Negative-mode metabolites of Telenomus remus pupae held at 26 °C

Telenomus remus is a small wasp whose larvae develop inside the eggs of the fall armyworm, Spodoptera frugiperda, and it is reared in large numbers for biological control of that pest. In this control group, parasitized host eggs were kept at 26 °C for 4 h. The wasp pupae were then dissected out and frozen, and whole-body extracts were analysed by reverse-phase LC-MS in negative ion mode.

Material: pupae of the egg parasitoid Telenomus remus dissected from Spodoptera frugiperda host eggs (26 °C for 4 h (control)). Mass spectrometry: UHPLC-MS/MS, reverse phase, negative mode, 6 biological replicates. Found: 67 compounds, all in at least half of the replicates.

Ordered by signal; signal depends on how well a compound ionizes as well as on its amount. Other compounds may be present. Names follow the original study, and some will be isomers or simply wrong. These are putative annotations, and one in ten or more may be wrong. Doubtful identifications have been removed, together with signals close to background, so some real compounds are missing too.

* Linoleic acid
* Oleic acid
* Gluconic acid
* LPC 18:1
* Palmitic acid
* LPC 18:2
* Malic acid
* Inositol
* Taurine
* Palmitoleic acid
* GMP
* IMP
* Uridine
* UMP
* N-Acetylglucosamine
* LPC 16:0
* Stearic acid
* Aspartic acid
* Pantothenic acid
* PC 16:0_18:2
* UDP-N-acetylglucosamine
* N-Acetylglucosamine 1-phosphate
* Guanosine
* PE 16:0_18:2
* Thymidine
* Ketoleucine
* 2-Oxoglutaric acid
* LPE 16:0
* LPI 18:1
* CMP
* LPC 16:1
* Citric acid
* Ribose
* Arginine
* Arachidonic acid
* Octopamine
* 3-Hydroxymyristic acid
* Serine
* N-Acetylglutamic acid
* UDP-glucose
* Threonine
* Glu-Gln
* Hypoxanthine
* Ornithine
* Sedoheptulose 7-phosphate
* Levodopa
* Biopterin
* Fructose 1,6-bisphosphate
* LPI 16:0
* Deoxyuridine
* Cystathionine
* Asp-Phe
* 3-Phosphoglyceric acid
* Myristic acid
* Ala-Val
* 2'-Deoxyinosine
* Xanthosine
* Ala-Lys
* LPC 18:0
* 2-Methylbutyrylcarnitine
* Phe-Pro
* PE 18:0_18:2
* Trehalose 6-phosphate
* FMN
* Lauric acid
* Deoxycytidine
* Arachidic acid

Free linoleic and oleic acids give the strongest signals, followed by gluconic acid and lysophosphatidylcholines. Nucleotides and the chitin precursors N-acetylglucosamine, N-acetylglucosamine 1-phosphate and UDP-N-acetylglucosamine are prominent, which fits a developing pupa building new cuticle. Trehalose 6-phosphate, the intermediate in trehalose synthesis, is detected at low intensity.